Small metabolites and peptides in Brazilian lancehead (Bothrops moojeni) venom

This page covers venom from Bothrops moojeni, a South American pitviper. The lyophilized venom was taken up in water and stripped of proteins with a 10 kDa cutoff filter. The low-molecular-weight fraction was then analysed by hydrophilic-interaction LC-MS in positive and negative ion modes.

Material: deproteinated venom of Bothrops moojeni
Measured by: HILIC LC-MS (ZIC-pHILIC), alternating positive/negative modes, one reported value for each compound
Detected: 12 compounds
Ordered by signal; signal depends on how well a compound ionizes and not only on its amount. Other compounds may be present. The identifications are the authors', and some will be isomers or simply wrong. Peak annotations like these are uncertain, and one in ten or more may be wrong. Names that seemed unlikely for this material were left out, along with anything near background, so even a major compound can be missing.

| rank | name |
| --- | --- |
| 1 | Citric acid |
| 2 | 2-Oxoarginine |
| 3 | 4-Guanidinobutanoic acid |
| 4 | Pyroglutamylglutamine |
| 5 | Cytidine |
| 6 | Imidazoleacetic acid |
| 7 | Proline |
| 8 | Pyroglutamic acid |
| 9 | pGlu-Glu |
| 10 | Pro-Pro |
| 11 | Choline |
| 12 | Pyroglutamylhistidine |

Citric acid ranks first, followed by two guanidino compounds derived from arginine, 2-oxoarginine and 4-guanidinobutanoic acid. Both are known convulsants that act on GABA-A receptors. Several pyroglutamyl-capped dipeptides also appear, in line with the short blocked peptides typical of pitviper venoms.